Lipids of lung from uninfected Beagle puppies, 24 h after saline dosing (negative-ion LC-MS)

Lung tissue from the upper left lobe was collected from specific-pathogen-free Beagle puppies, six to seven weeks old, 24 hours after they received oral saline. They serve as controls for a study of Toxocara canis, a roundworm whose larvae migrate through the lungs of young dogs. Lipid extracts were analysed by reverse-phase liquid chromatography with negative-ion tandem mass spectrometry, which favours acidic phospholipids and resolves individual fatty acyl chains.

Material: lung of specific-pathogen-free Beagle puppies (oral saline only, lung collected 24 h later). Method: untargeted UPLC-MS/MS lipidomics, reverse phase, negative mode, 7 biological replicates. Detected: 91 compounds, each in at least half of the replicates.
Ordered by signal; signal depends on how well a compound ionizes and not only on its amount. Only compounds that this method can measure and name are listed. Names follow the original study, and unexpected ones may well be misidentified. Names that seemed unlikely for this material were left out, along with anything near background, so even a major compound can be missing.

rank	name
1	PC 16:0_16:0
2	PS 18:0_18:1
3	SM 42:2;O2
4	PC 16:0_18:1
5	PC 16:0_18:0
6	PE 18:0_20:4
7	PC 16:0_18:2
8	PC 14:0_16:0
9	PC 18:1_18:1
10	PE P-16:0_20:4
11	PE 18:0_18:1
12	PE P-16:0/18:1
13	PG 16:0_16:0
14	PC 18:0_20:4
15	PS 18:0_20:4
16	PG 16:0_18:1
17	PE P-18:0/18:1
18	PC 18:0_18:1
19	LPS 18:0
20	PC O-16:0_16:0
21	PE 16:0_18:1
22	PE P-18:0_20:4
23	PC 16:0_20:4
24	PC 16:0_16:1
25	LPC 18:0
26	LPI 18:0
27	PE 16:0_20:4
28	PE 18:0_22:6
29	PE 16:0_18:2
30	PE 18:0_18:2
31	SM 41:1;O2
32	PI 16:0_18:1
33	PC O-16:0_18:1
34	PA 18:0_18:1
35	PE P-18:0/18:2
36	PE 16:0_22:6
37	PI 18:0_20:3
38	LPG 16:0
39	PG 18:0_18:1
40	FA 20:4
41	PI 16:0_20:4
42	PC 18:0_22:6
43	PE P-18:0_22:6
44	GM3 42:1;O2
45	PI 18:0_18:1
46	PG 16:0_18:2
47	PC 16:0_20:3
48	PE 18:0_20:3
49	PC O-16:0_20:4
50	GM3 d34:1
51	PE 18:1_18:2
52	LPA 18:0
53	PS 16:0_18:1
54	PE P-16:0_22:6
55	PS 18:0_22:5
56	PC 16:0_22:6
57	LPI 16:0
58	PE 18:0_22:5
59	PI 16:0_18:2
60	LPS 18:1
61	PC 18:1_20:4
62	PG 18:1_18:1
63	PG 16:0_16:1
64	LPI 18:1
65	PI 18:0_22:5
66	PI 18:0_22:6
67	PI 18:1_18:2
68	HexCer 34:1;O2
69	LPC 16:0
70	PS 18:0_22:6
71	Hex2Cer 42:2;O2
72	LPC 20:4
73	LPC 18:2
74	HexCer 42:1;O2
75	HexCer 40:1;O2
76	PA 18:0_20:4
77	HexCer 42:2;O2
78	LPC 16:1
79	PA 18:0_18:2
80	Hex2Cer 42:1;O2
81	FA 22:5
82	PG 18:1_18:2
83	LPI 20:4
84	PG 34:3
85	LPA 18:1
86	LPC 14:0
87	LPC 20:3
88	LPI 18:2
89	LPC 17:0
90	LPA 16:0
91	LPC 15:0

PC 16:0_16:0 (dipalmitoylphosphatidylcholine) is the leading species, and the surfactant phosphatidylglycerols PG 16:0_16:0 and PG 16:0_18:1 also rank high, as expected for lung. Arachidonate-containing phosphatidylethanolamines, including plasmalogen forms, are also prominent.